**Chlorogenic acid**

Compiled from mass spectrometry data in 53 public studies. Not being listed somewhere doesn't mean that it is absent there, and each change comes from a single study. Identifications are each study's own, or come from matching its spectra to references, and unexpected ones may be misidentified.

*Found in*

needle (Cryptomeria fortunei): 3 studies
leaf (Solanum tuberosum): 3 studies
feces (Homo sapiens): 2 studies
leaf (Nicotiana tabacum): 2 studies
fruit (Solanum lycopersicum): 2 studies
midgut (Bombyx mori): 1 study
Malpighian tubules (Bombyx mori): 1 study
whole larva (Bombyx mori): 1 study
rumen fluid (Bos taurus): 1 study
mesophyll cells (Brassica napus): 1 study
root (Brassica rapa): 1 study
leaf (Camellia sinensis): 1 study
inflorescence (Cannabis sativa): 1 study
rumen fluid (Capra hircus): 1 study
leaf (Chimonobambusa quadrangularis): 1 study
fruit pith (Citrus reticulata): 1 study
hypocotyl (Cucurbita moschata): 1 study
fruit (Fragaria × ananassa): 1 study
root (Gossypium hirsutum): 1 study
sweat (Homo sapiens): 1 study
urine (Homo sapiens): 1 study
leaf (Kandelia obovata): 1 study
shoot (Lavandula angustifolia): 1 study
bud (Lycium barbarum): 1 study
flower bud (Malus domestica): 1 study
frass (Manduca sexta): 1 study
leaf (Nicotiana tabacum with Bacillus velezensis): 1 study
seedling shoot (Oryza sativa): 1 study
root (Prunus mume with Prunus persica): 1 study
root (Prunus mume): 1 study
stem (Prunus mume): 1 study
stem (Prunus mume with Prunus persica): 1 study
berry (Ribes nigrum): 1 study
bark (Salix miyabeana): 1 study
flower (Salix songarica): 1 study
leaf (Salix songarica): 1 study
leaf (Solanum tuberosum with Phytophthora infestans): 1 study
ear (Triticum aestivum): 1 study
bark (Ulmus parvifolia): 1 study
seed (Ulmus parvifolia): 1 study
flower (Vitex negundo): 1 study
stem (Vitex negundo): 1 study
leaf (Vitex negundo): 1 study
leaf (Withania somnifera): 1 study
pasture forage (microbial community): 1 study
rhizosphere soil (microbial community with Solanum lycopersicum): 1 study
rhizosphere soil (microbial community with Solanum lycopersicum with Ralstonia solanacearum): 1 study
rhizosphere (microbial community with Nicotiana tabacum): 1 study

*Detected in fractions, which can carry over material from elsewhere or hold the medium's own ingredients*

flower, culture medium (Dendrobium officinale): 1 study
leaf, aqueous extract (Ilex paraguariensis): 1 study

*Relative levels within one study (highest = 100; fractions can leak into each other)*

Vitex negundo: stem 100, leaf 67, flower 21

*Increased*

24 °C vs 18 °C, both under natural long day — ripe berries of blackcurrant (Ribes nigrum cv. Narve Viking) — 1.7-fold (n=4)
Tuscan cv. Crognola vs commercial cv. Durone, 2016 — destoned fruits (flesh and skin) of sweet cherry Prunus avium — 4.5-fold (n=6)
Tuscan cv. Morellona vs commercial cv. Durone, 2016 — destoned fruits (flesh and skin) of sweet cherry Prunus avium — 3.2-fold (n=6)
P. infestans 96 hpi vs before inoculation, susceptible cultivar Favorita — leaves of potato (Solanum tuberosum) plantlets — 2.2-fold (n=6)
5 days of storage at 7 °C vs just after cutting, slow-browning cultivar — fresh-cut leaf midribs of iceberg lettuce (Lactuca sativa) — 11-fold (n=4)

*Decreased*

50 vs 30 days after pollination — embryos of developing Juglans mandshurica fruit — 2.7-fold (n=3)
70 vs 30 days after pollination — embryos of developing Juglans mandshurica fruit — 15-fold (n=3)
90 vs 30 days after pollination — embryos of developing Juglans mandshurica fruit — 86-fold (n=3)
fed HQT-silenced plants vs fed wild-type plants — frass of Manduca sexta larvae fed on Nicotiana attenuata leaves — 7.5-fold (n=5)
forcing for 4 weeks vs 2 weeks, both at 16 °C, variety Symphonie — leaves of forced Belgian endive (Cichorium intybus) chicons — 1.8-fold (n=9)
forcing for 4 weeks vs 2 weeks, both at 16 °C, variety Takine — leaves of forced Belgian endive (Cichorium intybus) chicons — 1.7-fold (n=10)
forcing at 21 °C vs 11 °C, both 3 weeks, variety Vintor — leaves of forced Belgian endive (Cichorium intybus) chicons — 1.6-fold (n=10)

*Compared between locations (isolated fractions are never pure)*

flower vs stem — Vitex negundo — 4.2-fold lower (n=3)
flower vs leaf — Vitex negundo — 3-fold lower (n=3)